Propionic acid

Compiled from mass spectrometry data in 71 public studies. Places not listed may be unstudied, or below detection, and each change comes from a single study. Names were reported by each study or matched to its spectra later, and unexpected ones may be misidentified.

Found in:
• feces (Mus musculus) | 15 studies
• feces (Homo sapiens) | 14 studies
• blood serum (Mus musculus) | 4 studies
• cecal contents (Gallus gallus) | 3 studies
• blood serum (Homo sapiens) | 3 studies
• blood plasma (Homo sapiens) | 3 studies
• colon contents (Mus musculus) | 2 studies
• liver (Mus musculus) | 2 studies
• feces (Ailuropoda melanoleuca) | 1 study
• jejunal contents (Bos taurus) | 1 study
• rumen fluid (Bos taurus) | 1 study
• rumen fluid (Capra hircus) | 1 study
• feces (Capra hircus) | 1 study
• saliva (Homo sapiens) | 1 study
• nasal lavage fluid (Homo sapiens) | 1 study
• left atrial appendage (Homo sapiens) | 1 study
• nasopharynx (Homo sapiens) | 1 study
• oropharynx (Homo sapiens) | 1 study
• feces (Manis javanica with Manis pentadactyla) | 1 study
• hepatocellular carcinoma (Mus musculus) | 1 study
• feces (Mus musculus with Rhizopus microsporus) | 1 study
• colon (Mus musculus) | 1 study
• cecal contents (Mus musculus) | 1 study
• intestinal contents (Mus musculus) | 1 study
• kidney (Mus musculus) | 1 study
• blood plasma (Mus musculus) | 1 study
• feces (Mus musculus with Lacticaseibacillus rhamnosus with Bifidobacterium animalis with Bifidobacterium breve with Bifidobacterium longum) | 1 study
• brown adipocytes (Mus musculus) | 1 study
• gut contents (Mus musculus) | 1 study
• stomach (Mus musculus) | 1 study
• cultured cells (Mycobacterium tuberculosis) | 1 study
• blood plasma (Oryctolagus cuniculus) | 1 study
• rumen fluid (Ovis aries) | 1 study
• cheese (Ovis aries with Penicillium roqueforti) | 1 study
• feces (Rattus norvegicus) | 1 study
• cecal contents (Rattus norvegicus) | 1 study
• feces (Sus scrofa) | 1 study
• forest soil (microbial community) | 1 study
• sediment porewater (microbial community) | 1 study

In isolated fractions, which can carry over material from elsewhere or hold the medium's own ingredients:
• cultured cells, culture medium (Enterococcus faecium) | 1 study
• culture medium (Lachnospiraceae bacterium) | 1 study

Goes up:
• acute COVID-19 (at hospital admission) vs healthy controls — EDTA blood plasma of adults — 1.6-fold (n=28)
• Lachnospiraceae bacterium gavage vs vehicle, in tumor-bearing mice — blood serum of tumor-bearing mice — 1.7-fold (n=6)
• Lachnospiraceae bacterium culture supernatant vs uninoculated PYG medium — anaerobic PYG culture medium supernatant — 410-fold (n=3)
• paeonol 50 mg/kg vs vehicle, both with 3% DSS colitis — feces of male BALB/c mice — 3.5-fold (n=7)
• paeonol 100 mg/kg vs vehicle, both with 3% DSS colitis — feces of male BALB/c mice — 3.3-fold (n=8)

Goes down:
• clear cell renal cell carcinoma vs healthy volunteers — human blood serum — 1.6-fold (n=10)
• Sphingomonas paucimobilis-conditioned vs uninoculated LB medium — LB broth culture supernatant for Sphingomonas paucimobilis — 3-fold (n=3)
• vancomycin vs saline, day 7 — feces of female C57BL/6J mice — 280-fold (n=5)
• levofloxacin vs saline, day 7 — feces of female C57BL/6J mice — 6.2-fold (n=5)
• linezolid vs saline, day 7 — feces of female C57BL/6J mice — 220-fold (n=5)
• acute kidney injury vs healthy — human feces — 2.1-fold (n=17)
• renal ischemia-reperfusion vs sham — intestinal contents of mice — 2.1-fold (n=7)